Metabolites annotated in human serum by negative-mode reversed-phase LC-MS

Serum was collected from women aged 20 to 35 being evaluated for infertility at a reproductive medicine centre. The group included women with female genital tuberculosis diagnosed at laparoscopy, women with latent genital tuberculosis (positive interferon-γ release assay with pelvic inflammation), and controls without tuberculosis. None had received anti-tuberculosis drugs. Metabolites were extracted with methanol/acetonitrile, measured by untargeted liquid chromatography–mass spectrometry in negative ion mode, and annotated against metabolite databases.

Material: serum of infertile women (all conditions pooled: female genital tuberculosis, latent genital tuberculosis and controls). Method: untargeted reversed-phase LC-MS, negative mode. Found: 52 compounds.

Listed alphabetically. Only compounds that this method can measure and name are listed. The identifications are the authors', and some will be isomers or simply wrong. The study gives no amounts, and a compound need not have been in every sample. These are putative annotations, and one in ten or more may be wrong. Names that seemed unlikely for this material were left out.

- 2-Hydroxy-3-methylbutyric acid
- 3-[4-(Sulfooxy)phenyl]propanoic acid
- 3-Hydroxybutyric acid
- 4-Hydroxyphenylacetic acid sulfate
- 4-Hydroxyphenyllactic acid
- 9,10-DiHOME
- Azelaic acid
- Cholic acid
- Citric acid
- CMPF
- Cortisol
- Dodecanedioic acid
- Estrone sulfate
- Etiocholanolone glucuronide
- Glutamine
- Glycochenodeoxycholic acid
- Glycocholic acid
- Hexadecanedioic acid
- Histidine
- Indoxyl sulfate
- Inosine
- Lithocholic acid
- LPC 16:1
- LPC 20:3
- LPE 16:0
- LPE 18:0
- LPE 18:1
- LPE 18:2
- LPE 22:6
- p-Cresol sulfate
- PE 16:0_18:2
- PE 16:0_20:4
- PE 16:0_22:6
- PE 18:0_18:2
- PE 18:0_20:4
- PE 18:1_18:2
- PE 18:1_22:6
- PE P-16:0/20:4
- PE P-18:0/18:2
- PE P-18:0/22:6
- Phenol sulfate
- Phenylacetylglutamine
- Phenyllactic acid
- PI 18:0_20:4
- Sebacic acid
- SM 18:1;O2/16:0
- Suberic acid
- Taurine
- Tetradecanedioic acid
- Theophylline
- Uric acid
- Uridine

Negative mode picks up acidic and sulfated compounds well. The list includes several gut-microbial conjugates (indoxyl sulfate, p-cresol sulfate, phenol sulfate, phenylacetylglutamine), conjugated and free bile acids, and a series of medium- and long-chain dicarboxylic acids. Steroid conjugates such as estrone sulfate and etiocholanolone glucuronide appear alongside cortisol and many phosphatidylethanolamine species, including plasmalogens.